== GDP ==

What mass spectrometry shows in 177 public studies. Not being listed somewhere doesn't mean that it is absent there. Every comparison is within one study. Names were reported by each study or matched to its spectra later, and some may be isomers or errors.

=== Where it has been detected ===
* liver (Mus musculus)	12 studies
* blood (Homo sapiens)	7 studies
* brain (Mus musculus)	5 studies
* heart (Mus musculus)	5 studies
* cultured cells (Staphylococcus aureus)	5 studies
* hippocampus (Mus musculus)	4 studies
* bone marrow-derived macrophages (Mus musculus)	4 studies
* red blood cells (Homo sapiens)	3 studies
* cultured cells (Klebsiella pneumoniae)	3 studies
* bone marrow-derived dendritic cells (Mus musculus)	3 studies
* cultured cells (Schizosaccharomyces pombe)	3 studies
* cultured cells (Candida albicans)	2 studies
* intestinal contents (Cyprinus carpio)	2 studies
* head (Drosophila melanogaster)	2 studies
* cultured cells (Escherichia coli)	2 studies
* root (Glycine max)	2 studies
* U2OS cells (Homo sapiens)	2 studies
* placenta (Mus musculus)	2 studies
* RAW264.7 cells (Mus musculus)	2 studies
* tumor-associated macrophages (Mus musculus)	2 studies
* cerebral cortex (Mus musculus)	2 studies
* cultured cells (Salmonella enterica)	2 studies
* cultured cells (Acidithiobacillus ferrooxidans)	1 study
* cultured cells (Aeromonas veronii)	1 study
* embryo (Anopheles gambiae)	1 study
* hindgut (Apis mellifera)	1 study
* mycelium (Aspergillus fumigatus)	1 study
* coelomic fluid (Azumapecten farreri)	1 study
* whole organism (Bombyx mori)	1 study
* Malpighian tubules (Bombyx mori)	1 study
* jejunum (Bos grunniens)	1 study
* jejunum (Bos grunniens with Escherichia coli)	1 study
* jejunum (Bos grunniens with Escherichia coli with Pediococcus pentosaceus)	1 study
* L4/young adult (Caenorhabditis elegans)	1 study
* cultured cells (Candida glabrata)	1 study
* milk (Capra hircus)	1 study
* cultured cells (Chlorella)	1 study
* Vero cells (Chlorocebus aethiops)	1 study
* cultured cells (Comamonas testosteroni)	1 study
* sperm (Crassostrea gigas)	1 study
* oocytes (Crassostrea gigas)	1 study
* CHO cells (Cricetulus griseus)	1 study
* mycelium (Cytospora chrysosperma)	1 study
* brain (Eleutheronema tetradactylum)	1 study
* cultured cells (Enterococcus faecalis)	1 study
* milk (Equus caballus)	1 study
* subcutaneous adipose tissue (Gallus gallus domesticus)	1 study
* trophozoites (Giardia duodenalis)	1 study
* trophozoites (Giardia duodenalis with Giardia lamblia virus)	1 study
* mycelium (Glomerella cingulata)	1 study
* cultured cells (Helicobacter pylori)	1 study
* liver (Homo sapiens)	1 study
* heart (Homo sapiens)	1 study
* brain organoids (Homo sapiens)	1 study
* HCT116 cells (Homo sapiens)	1 study
* Huh7 cells (Homo sapiens)	1 study
* H1792 cells (Homo sapiens)	1 study
* HEK293 cells (Homo sapiens)	1 study
* left atrial appendage (Homo sapiens)	1 study
* monocytes (Homo sapiens)	1 study
* CD14+ monocytes (Homo sapiens)	1 study
* A549 cells (Homo sapiens)	1 study
* A549 cells (Homo sapiens with Alphainfluenzavirus influenzae)	1 study
* biliary organoids (Homo sapiens)	1 study
* Hep3B cells (Homo sapiens)	1 study
* podocytes (Homo sapiens)	1 study
* gastric cancer cell lines (Homo sapiens)	1 study
* iPSC-derived neurons (Homo sapiens)	1 study
* H1975 cells (Homo sapiens)	1 study
* B cells (Homo sapiens)	1 study
* B cells (Homo sapiens with Human gammaherpesvirus 4)	1 study
* blood plasma (Homo sapiens)	1 study
* Calu-3 cells (Homo sapiens)	1 study
* HEK293T cells (Homo sapiens)	1 study
* patient-derived xenograft tumor (Homo sapiens with Mus musculus)	1 study
* breast tumor (Homo sapiens)	1 study
* leukocytes (Homo sapiens)	1 study
* embryonic stem cells (Homo sapiens)	1 study
* MIA PaCa-2 cells (Homo sapiens)	1 study
* SCC13 cells (Homo sapiens)	1 study
* ciPTEC-14.4 cells (Homo sapiens)	1 study
* activated T cells (Homo sapiens)	1 study
* small cell lung cancer cells (Homo sapiens)	1 study
* Lu-139 xenograft tumor (Homo sapiens with Mus musculus)	1 study
* xenograft tumor (Homo sapiens with Mus musculus)	1 study
* glioblastoma xenograft (Homo sapiens with Mus musculus)	1 study
* MDA-MB-231 cells (Homo sapiens)	1 study
* ascending aorta (Homo sapiens)	1 study
* OVCAR-8 cells (Homo sapiens)	1 study
* 786-O cells (Homo sapiens)	1 study
* THP-1 cells (Homo sapiens)	1 study
* pancreas (Homo sapiens)	1 study
* Panc 10.05 cells (Homo sapiens)	1 study
* HepG2 cells (Homo sapiens)	1 study
* mycelium (Kitasatospora aureofaciens)	1 study
* cultured cells (Komagataella phaffii)	1 study
* anterior insular cortex (Macaca fascicularis)	1 study
* parietal cortex (Macaca fascicularis)	1 study
* primary visual cortex (Macaca fascicularis)	1 study
* colon (Macaca fascicularis)	1 study
* glioblastoma (Mus musculus)	1 study
* lung (Mus musculus)	1 study
* blood (Mus musculus)	1 study
* stomach (Mus musculus)	1 study
* C2C12 cells (Mus musculus)	1 study
* colon (Mus musculus)	1 study
* hepatocellular carcinoma (Mus musculus)	1 study
* 4T1 tumor (Mus musculus)	1 study
* blood serum (Mus musculus)	1 study
* colorectal tumor (Mus musculus)	1 study
* feces (Mus musculus)	1 study
* liver tumor (Mus musculus)	1 study
* J2 macrophages (Mus musculus)	1 study
* J2 macrophages (Mus musculus with Cowpox virus)	1 study
* heart ventricle (Mus musculus)	1 study
* lens (Mus musculus)	1 study
* prostate (Mus musculus)	1 study
* entorhinal cortex (Mus musculus)	1 study
* primary visual cortex (Mus musculus)	1 study
* macrophages (Mus musculus)	1 study
* striatum (Mus musculus)	1 study
* bone marrow monocytes (Mus musculus)	1 study
* testis (Mus musculus)	1 study
* liver (Oncorhynchus mykiss)	1 study
* abdominal aorta (Oryctolagus cuniculus)	1 study
* longissimus dorsi muscle (Ovis aries)	1 study
* milk (Ovis aries)	1 study
* cultured cells (Pseudomonas aeruginosa)	1 study
* cultured cells (Pseudomonas umsongensis)	1 study
* brain (Rattus norvegicus)	1 study
* kidney (Rattus norvegicus)	1 study
* myocardium (Rattus norvegicus)	1 study
* INS-1 cells (Rattus norvegicus)	1 study
* liver (Rattus norvegicus)	1 study
* hippocampus (Rattus norvegicus)	1 study
* NRK-49F cells (Rattus norvegicus)	1 study
* cultured cells (Saccharomyces cerevisiae)	1 study
* leaf (Solanum habrochaites)	1 study
* glandular trichome (Solanum habrochaites)	1 study
* leaf (Solanum lycopersicum)	1 study
* glandular trichome (Solanum lycopersicum)	1 study
* leaf (Solanum tuberosum)	1 study
* leaf (Solanum tuberosum with Phytophthora infestans)	1 study
* biofilm (Streptococcus mutans)	1 study
* cultured cells (Streptococcus pneumoniae)	1 study
* jejunum (Sus scrofa)	1 study
* milk (Sus scrofa)	1 study
* fruiting body (Tremella fuciformis)	1 study
* cultured cells (Trichosporon asahii)	1 study
* bloodstream form (Trypanosoma brucei)	1 study
* enrichment culture (microbial community)	1 study
* anammox biofilm (microbial community)	1 study

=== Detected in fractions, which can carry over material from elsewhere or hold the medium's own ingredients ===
* cell suspension culture, soluble fraction (Arabidopsis thaliana)	1 study
* cultured cells, culture medium (Aspergillus fumigatus)	1 study
* cultured cells, culture medium (Bacillus sp. HC-1)	1 study
* red blood cells, erythrocytes (Homo sapiens)	1 study
* SNU-368 cells, cytosol (Homo sapiens)	1 study
* cultured cells, culture medium (Lacticaseibacillus rhamnosus)	1 study
* cultured cells, culture medium (Lactobacillus fermentum)	1 study
* cultured cells, culture medium (Lactobacillus rhamnosus)	1 study
* cultured cells, culture medium (Leucobacter sp. HA-1 with Bacillus sp. HC-1)	1 study
* cultured cells, culture medium (Leucobacter sp. HA-1 with Gordonia sp. HAEJ-1)	1 study

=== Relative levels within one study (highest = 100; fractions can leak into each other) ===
* Homo sapiens: red blood cells 100, blood 86, blood plasma 4
* Homo sapiens: red blood cells 100, blood 80, blood plasma 3

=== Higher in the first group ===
* LPS (6 h) vs unstimulated — bone marrow-derived macrophages from male C57BL/6 mice, differentiated with L929-conditioned medium — 1.7× (n=4)
* postnatal day 56 vs postnatal day 21, vehicle-treated — mid-brain segment including basal ganglia of C57BL/6 mice — 2.8× (n=6)
* 200 µM resveratrol (4 h) vs untreated — myotubes differentiated in culture from mouse C2C12 myoblasts — 2.3× (n=3)
* phage-resistant mutant WRP vs wild type — enterotoxigenic Escherichia coli (ETEC) cells grown 18 h in LB medium — 2.3× (n=6)
* ATP16 deletion vs wild type — Candida albicans SC5314-derived cells grown in YNB + 2% glucose for 12 h — 1.6× (n=6)
* stationary phase (3 d) vs exponential phase, on glucose — Escherichia coli K-12 cells grown in shake flasks — 1.8× (n=3)
* fluconazole-resistant vs fluconazole-sensitive strain, both untreated — Trichosporon asahii yeast cells cultured in YPD medium — 2.9× (n=6)
* OGDH CRISPRi knockdown (doxycycline 4 days) vs uninduced — primed human embryonic stem cells carrying doxycycline-inducible CRISPRi against OGDH — 2.2× (n=6)
* Semen Cuscutae flavonoids 120 mg/kg daily vs saline, both under chronic unpredictable mild stress — hippocampus of male C57BL/6J mice — 1.9× (n=6)
* CHML knockout vs parental — human Huh7 hepatocellular carcinoma cells — 1.6× (n=6)
* high-fat high-sucrose diet vs low-fat low-sucrose diet — liver of C57BL/6 mice — 2.3× (n=8)
* methylation-defective PKM2 (3RK) vs wild-type PKM2, both re-expressed in PKM2 knockout cells — human MCF-7 breast cancer cells — 1.8× (n=4)

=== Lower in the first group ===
* middle cerebral artery occlusion stroke vs sham surgery — brain of rats — 1.7× (n=6)
* Sphingomonas paucimobilis-conditioned vs uninoculated LB medium — LB broth culture supernatant for Sphingomonas paucimobilis — 2.3× (n=3)
* citZ deletion vs none, both in citB transposon mutant — Staphylococcus aureus Newman cells grown 12 h in TSB — 2.5× (n=6)
* ccpE deletion vs none, both in citB transposon mutant — Staphylococcus aureus Newman cells grown 12 h in TSB — 1.7× (n=6)
* chronic unpredictable mild stress (4 weeks) vs unstressed control — hippocampus of male C57BL/6J mice — 3.3× (n=6)
* P. infestans 96 hpi vs before inoculation, susceptible cultivar Favorita — leaves of potato (Solanum tuberosum) plantlets — 3.7× (n=6)
* P. infestans 96 hpi vs before inoculation, resistant cultivar Ziyun No.1 — leaves of potato (Solanum tuberosum) plantlets — 4.1× (n=6)
* embryonic day 19.5 vs 15.5 — liver of mouse embryos in late gestation — 1.8× (n=6)
* niacin-free diet vs normal diet, both with GNE-617 — subcutaneous xenograft tumors of human Lu-139 small cell lung cancer cells in NOG mice — 5.4× (n=4)
* GNE-617 vs untreated, both on niacin-free diet — subcutaneous xenograft tumors of human Lu-139 small cell lung cancer cells in NOG mice — 6.6× (n=4)
* embryonic day 19.5 vs 15.5 — placenta of mouse embryos in late gestation — 3.4× (n=6)
* salt stress vs untreated — roots of soybean (Glycine max) plants — 2.6× (n=4)
* TFAM knockdown vs control — cytosolic fraction of human SNU-368 hepatocellular carcinoma cells — 26× (n=6)
* TFAM knockdown vs control — mitochondria isolated from human SNU-368 hepatocellular carcinoma cells — 1.5× (n=6)
* NITD246 (2.5 h) vs DMSO — magnet-purified trophozoite-stage Plasmodium falciparum 3D7-infected human red blood cells — 1.7× (n=5)
* GNE-617 (collected day 7) vs no inhibitor, both on niacin-free diet — Lu-139 small cell lung carcinoma xenograft tumours grown subcutaneously in NOG mice — 3.8× (n=5)

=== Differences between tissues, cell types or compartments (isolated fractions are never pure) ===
* plasma vs whole blood — Homo sapiens — 23× lower (n=4)
* liver vs dorsal skin, both after ethanol alone — Mus musculus — 15× higher (n=3)
* red blood cells vs plasma, after 10 h fasting — Homo sapiens — 27× higher (n=4)
* red blood cells vs plasma — Homo sapiens — 12× higher (n=3)
* red blood cell fraction vs plasma — Homo sapiens — 31× higher (n=4)